TG 60:1

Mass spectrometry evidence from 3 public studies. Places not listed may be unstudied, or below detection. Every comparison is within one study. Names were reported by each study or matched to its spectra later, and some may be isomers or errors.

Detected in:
* whole body (Anopheles coluzzii with Plasmodium falciparum) [1 study]
* seed (Chenopodium album) [1 study]
* seed (Chenopodium formosanum) [1 study]
* seed (Chenopodium quinoa) [1 study]
* breast milk (Homo sapiens) [1 study]